gamma-Glu-Ile

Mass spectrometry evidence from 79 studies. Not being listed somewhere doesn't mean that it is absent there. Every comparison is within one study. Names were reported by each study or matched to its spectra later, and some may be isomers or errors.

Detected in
- blood plasma (Homo sapiens) | 8 studies
- blood serum (Mus musculus) | 8 studies
- feces (Homo sapiens) | 7 studies
- feces (Mus musculus) | 6 studies
- blood serum (Rattus norvegicus) | 5 studies
- liver (Mus musculus) | 3 studies
- blood serum (Bos taurus) | 2 studies
- cecal contents (Gallus gallus) | 2 studies
- saliva (Homo sapiens) | 2 studies
- blood serum (Homo sapiens) | 2 studies
- urine (Homo sapiens) | 2 studies
- cecal contents (Mus musculus) | 2 studies
- colon contents (Mus musculus) | 2 studies
- liver (Aquarana catesbeiana) | 1 study
- leaf (Arabidopsis thaliana) | 1 study
- leaf (Arabidopsis thaliana with Pseudomonas syringae) | 1 study
- polyp (Aurelia coerulea) | 1 study
- polyp (Aurelia coerulea with Bacillus paramycoides) | 1 study
- fruiting body (Auricularia heimuer) | 1 study
- pistil (Clematis) | 1 study
- intestine (Danio rerio) | 1 study
- whole body (Drosophila melanogaster) | 1 study
- jejunal contents (Gallus gallus) | 1 study
- tuber (Gastrodia elata with Heyndrickxia coagulans) | 1 study
- cultured cells (Hannaella zeae) | 1 study
- gastric cancer cell lines (Homo sapiens) | 1 study
- nasal lavage fluid (Homo sapiens) | 1 study
- Ramos cells (Homo sapiens) | 1 study
- blood plasma (Homo sapiens with Trypanosoma brucei) | 1 study
- seed (Medicago truncatula) | 1 study
- fine root (Medicago x varia) | 1 study
- tumor-associated macrophages (Mus musculus) | 1 study
- intestinal contents (Mus musculus) | 1 study
- intestine (Mus musculus) | 1 study
- colon (Mus musculus) | 1 study
- blood plasma (Mus musculus) | 1 study
- colonic contents (Mus musculus) | 1 study
- epididymal white adipose tissue (Mus musculus) | 1 study
- visceral white adipose tissue (Mus musculus) | 1 study
- embryonic stem cells (Mus musculus) | 1 study
- leaf (Nicotiana tabacum) | 1 study
- mycelium (Penicillium italicum) | 1 study
- feces (Rattus norvegicus) | 1 study
- cecal content (Rattus norvegicus) | 1 study
- biceps femoris muscle (Sus scrofa) | 1 study
- longissimus dorsi muscle (Sus scrofa) | 1 study
- heart (Sus scrofa) | 1 study
- feces (Trachemys scripta elegans) | 1 study
- fine root (Vicia cracca) | 1 study
- stinky tofu brine (microbial community with Glycine max) | 1 study

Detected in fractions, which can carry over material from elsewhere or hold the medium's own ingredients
- leaf, nanovesicles (Eruca vesicaria subsp. sativa) | 1 study

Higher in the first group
- feces of mice; antibiotic treatment vs none, both PRV-infected (2 dpi): 2-fold (n=4)
- leaves of 5-week-old Arabidopsis thaliana plants (Col-0 background); P. syringae DC3000 vs mock (72 h), wild type Col-0: 3.3-fold (n=4)
- leaves of 5-week-old Arabidopsis thaliana plants (Col-0 background); P. syringae DC3000 vs mock (72 h), med16 mutant: 4.9-fold (n=4)
- leaves of 5-week-old Arabidopsis thaliana plants (Col-0 background); P. syringae DC3000 vs mock (72 h), med18 mutant: 2.7-fold (n=4)
- leaves of 5-week-old Arabidopsis thaliana plants (Col-0 background); P. syringae DC3000 vs mock (72 h), cdk8 mutant: 9.9-fold (n=4); this study has 2 more such comparisons
- human Ramos Burkitt lymphoma cells; oligomycin (1 µM overnight) vs untreated, wild type: 2.4-fold (n=4)
- Changsha stinky tofu fermentation brine; 15 days vs 0 days of fermentation: 2.3-fold (n=6)
- Changsha stinky tofu fermentation brine; 45 days vs 0 days of fermentation: 5.7-fold (n=6)
- Changsha stinky tofu fermentation brine; 60 days vs 0 days of fermentation: 3.5-fold (n=6)